## Tryptophan-pathway metabolites in feces of high-fat-diet-fed versus untreated mice

Fecal pellets from mice fed a high-fat diet and from untreated control mice were analysed by targeted LC-MS/MS for tryptophan and its metabolites. Tryptophan is broken down by the host, mainly along the kynurenine and serotonin routes, and by gut bacteria, which turn it into indoles such as indole-3-acetic acid, indole-3-lactic acid and indolylpropionic acid. Fecal levels of these compounds therefore reflect diet, host metabolism and the activity of the gut microbiota.

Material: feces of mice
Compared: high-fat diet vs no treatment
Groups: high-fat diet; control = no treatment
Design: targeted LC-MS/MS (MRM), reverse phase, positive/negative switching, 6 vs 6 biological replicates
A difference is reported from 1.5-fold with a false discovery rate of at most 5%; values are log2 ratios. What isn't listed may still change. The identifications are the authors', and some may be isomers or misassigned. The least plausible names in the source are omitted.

Of 16 compounds tested, 1 was higher and none lower in “high-fat diet” than in “control”.

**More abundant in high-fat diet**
Tryptophan: +1.7, 6/6 agree, q=0.009.

Free tryptophan was about threefold higher in feces of the high-fat-diet group. The two diets differ in overall composition as well as fat content, so more fecal tryptophan may reflect a difference in intake or in how much reaches the colon, not necessarily a change in how it is metabolised.